3'-AMP

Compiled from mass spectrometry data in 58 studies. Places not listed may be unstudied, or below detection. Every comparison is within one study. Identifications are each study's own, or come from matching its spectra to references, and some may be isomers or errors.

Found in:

• cecal contents (Mus musculus): 4 studies
• feces (Mus musculus): 3 studies
• liver (Mus musculus): 2 studies
• brain (Mus musculus): 2 studies
• leaf (Avena sativa): 1 study
• cultured cells (Bacillus siamensis): 1 study
• whole larva (Bombyx mori): 1 study
• rumen fluid (Bos grunniens): 1 study
• feces (Bos taurus): 1 study
• rectal contents (Bos taurus): 1 study
• mycelium (Cytospora chrysosperma): 1 study
• whole body (Drosophila melanogaster): 1 study
• head (Drosophila melanogaster): 1 study
• jejunal contents (Gallus gallus): 1 study
• subcutaneous adipose tissue (Gallus gallus domesticus): 1 study
• mycelium (Glomerella cingulata): 1 study
• cultured cells (Hannaella zeae): 1 study
• HEK293 cells (Homo sapiens): 1 study
• PC-3M cells (Homo sapiens): 1 study
• breast milk (Homo sapiens): 1 study
• skin (Homo sapiens): 1 study
• patient-derived xenograft tumor (Homo sapiens with Mus musculus): 1 study
• breast tumor (Homo sapiens): 1 study
• leukocytes (Homo sapiens): 1 study
• MCF-7 cells (Homo sapiens): 1 study
• MDA-MB-231 cells (Homo sapiens): 1 study
• pancreas (Homo sapiens): 1 study
• ISE6 cells (Ixodes scapularis): 1 study
• ISE6 cells (Ixodes scapularis with Anaplasma phagocytophilum): 1 study
• ISE6 cells (Ixodes scapularis with Borrelia burgdorferi): 1 study
• ISE6 cells (Ixodes scapularis with Rickettsia buchneri): 1 study
• seed (Medicago truncatula): 1 study
• colon (Mus musculus): 1 study
• MSIE cells (Mus musculus): 1 study
• gastrocnemius muscle (Mus musculus): 1 study
• prostate (Mus musculus): 1 study
• placenta (Mus musculus): 1 study
• fetal serum (Mus musculus): 1 study
• cerebral cortex (Mus musculus): 1 study
• embryonic fibroblasts (Mus musculus): 1 study
• striatum (Mus musculus): 1 study
• heart (Mus musculus): 1 study
• quadriceps muscle (Mus musculus): 1 study
• seed (Oryza sativa): 1 study
• rumen contents (Ovis aries): 1 study
• cecal content (Rattus norvegicus): 1 study
• cultured cells (Saccharomyces cerevisiae): 1 study
• seed (Sorghum bicolor): 1 study
• cultured cells (Streptococcus pneumoniae): 1 study
• heart (Sus scrofa): 1 study
• feces (Trachemys scripta elegans): 1 study
• fruiting body (Tremella fuciformis): 1 study
• stinky tofu brine (microbial community with Glycine max): 1 study

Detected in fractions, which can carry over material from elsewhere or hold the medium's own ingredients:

• cultured cells, culture medium (Akkermansia muciniphila): 1 study
• cultured cells, culture medium (Gordonia sp. HAEJ-1): 1 study
• Ect1/E6E7 cells, culture medium (Homo sapiens): 1 study
• Ect1/E6E7 cells, culture medium (Homo sapiens with Gardnerella vaginalis): 1 study
• End1/E6E7 cells, culture medium (Homo sapiens): 1 study
• End1/E6E7 cells, culture medium (Homo sapiens with Gardnerella vaginalis): 1 study
• VK2/E6E7 cells, culture medium (Homo sapiens): 1 study
• VK2/E6E7 cells, culture medium (Homo sapiens with Gardnerella vaginalis): 1 study
• cultured cells, culture medium (Leucobacter sp. HA-1 with Gordonia sp. HAEJ-1): 1 study
• cultured cells, culture medium (Thalassiosira pseudonana): 1 study
• cultured cells, culture medium (Thalassiosira pseudonana with Ruegeria pomeroyi): 1 study
• cultured cells, culture medium (Thalassiosira pseudonana with Polaribacter dokdonensis): 1 study
• seawater, dissolved fraction (microbial community): 1 study
• coral reef seawater, dissolved organic matter (microbial community): 1 study

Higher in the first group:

• manganese stress vs untreated — Streptococcus pneumoniae D39 cells grown in chemically defined medium — 2-fold (n=6)
• zinc stress vs untreated — Streptococcus pneumoniae D39 cells grown in chemically defined medium — 1.5-fold (n=6)
• live G. vaginalis (24 h) vs untreated — culture supernatant of human Ect1/E6E7 ectocervical epithelial cells — 4.3-fold (n=3)
• live G. vaginalis (24 h) vs untreated — culture supernatant of human End1/E6E7 endocervical epithelial cells — 3.5-fold (n=3)
• Hi-MYC vs wild type, both on control diet — dorsolateral prostate lobes of 24-week-old FVB mice — 2.6-fold (n=6)
• Hi-MYC vs wild type, both on high-fat diet — dorsolateral prostate lobes of 24-week-old FVB mice — 2.4-fold (n=6)
• acute wound edge day 1 vs unwounded skin — skin biopsies from the lower leg of older human adults — 1.6-fold (n=13)
• acute wound edge day 7 vs unwounded skin — skin biopsies from the lower leg of older human adults — 5-fold (n=13)
• acute wound edge day 7 vs day 1 — skin biopsies from the lower leg of older human adults — 2.4-fold (n=13)
• chronic venous ulcer edge vs unwounded skin — skin biopsies from the lower leg of older human adults — 5.9-fold (n=9)
• live G. vaginalis (24 h) vs untreated — culture supernatant of human VK2/E6E7 vaginal epithelial cells — 2.1-fold (n=3)

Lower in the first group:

• broth after Fusobacterium mortiferum growth vs uninoculated broth — brain heart infusion broth culture medium of Fusobacterium mortiferum ATCC 25557 — 1.8-fold (n=4)
• spxB mutant vs wild type — Streptococcus pneumoniae D39 cells grown in chemically defined medium — 2.6-fold (n=6)
• spxB lctO double mutant vs wild type — Streptococcus pneumoniae D39 cells grown in chemically defined medium — 2.1-fold (n=6)
• ERRα knockout vs wild type — hearts of 15-week-old male FVB mice — 1.7-fold (n=8)
• ErbB2 knock-in plus ERRα knockout vs wild type — hearts of 15-week-old male FVB mice — 1.8-fold (n=8)
• ErbB2 knock-in plus ERRα knockout vs ErbB2 knock-in alone — hearts of 15-week-old male FVB mice — 1.7-fold (n=8)
• 2 mM butyrate (2 days) vs untreated — immortalized mouse small intestinal epithelial (MSIE) cells — 1.7-fold (n=4)
• KMT9α siRNA knockdown vs control siRNA (72 h) — human PC-3M prostate cancer cells — 1.7-fold (n=6)
• japonica cv. Nipponbare vs indica cv. 9311, both at 14 days after flowering — developing grains of Oryza sativa japonica cv. Nipponbare vs developing grains of Oryza sativa indica cv. 9311 — 2.1-fold (n=4)
• 15 days vs 0 days of fermentation — Changsha stinky tofu fermentation brine — 48-fold (n=6)
• 30 days vs 0 days of fermentation — Changsha stinky tofu fermentation brine — 32-fold (n=6)
• 45 days vs 0 days of fermentation — Changsha stinky tofu fermentation brine — 13-fold (n=6)
• 60 days vs 0 days of fermentation — Changsha stinky tofu fermentation brine — 24-fold (n=6)